Diel cycle of wax esters in a Yellowstone hot spring phototrophic microbial mat

Surface cores (top 5 mm) of the Mushroom Spring microbial mat in Yellowstone were sampled at fourteen times across a day and night, from early afternoon to late the next morning. Wax esters are storage lipids made mainly by Roseiflexus and other filamentous Chloroflexi in the mat. They are thought to build up and be consumed as these organisms switch between light-driven and dark metabolism.

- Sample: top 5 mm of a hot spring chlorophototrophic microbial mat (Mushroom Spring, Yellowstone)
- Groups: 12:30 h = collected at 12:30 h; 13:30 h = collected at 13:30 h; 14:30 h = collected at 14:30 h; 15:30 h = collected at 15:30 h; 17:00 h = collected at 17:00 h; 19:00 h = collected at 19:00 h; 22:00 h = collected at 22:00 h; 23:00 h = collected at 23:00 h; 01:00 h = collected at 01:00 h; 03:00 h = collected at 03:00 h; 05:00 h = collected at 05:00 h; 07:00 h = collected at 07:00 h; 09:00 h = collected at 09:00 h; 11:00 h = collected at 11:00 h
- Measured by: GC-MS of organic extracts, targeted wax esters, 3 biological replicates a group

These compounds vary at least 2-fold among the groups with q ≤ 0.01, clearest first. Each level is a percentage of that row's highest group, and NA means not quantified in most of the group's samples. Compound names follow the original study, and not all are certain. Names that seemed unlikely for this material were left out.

compound	12:30 h	13:30 h	14:30 h	15:30 h	17:00 h	19:00 h	22:00 h	23:00 h	01:00 h	03:00 h	05:00 h	07:00 h	09:00 h	11:00 h
WE 31:0	100	55	74	69	41	28	70	60	71	65	71	38	48	41
WE 34:0	74	26	22	99	76	32	64	59	100	59	84	59	91	76
WE 33:0	86	26	24	100	61	30	56	58	95	59	79	51	86	59
WE 32:0	99	40	43	100	55	32	66	66	92	64	88	50	72	57
WE 35:0	59	45	54	89	96	35	54	51	100	52	75	64	80	75

The five wax esters do not rise and fall in unison. The C31 species peaks at 12:30 h. The C32 and C33 species are highest at 15:30 h (C32 nearly as high at 12:30 h) and close to their maximum again at 01:00 h. C34 and C35 peak at 01:00 h, with C34 almost as high at 15:30 h. Most of them are lowest at 13:30–14:30 h and at 19:00 h, which fits the complex, multi-peaked pattern expected if different taxa or mat depths contribute.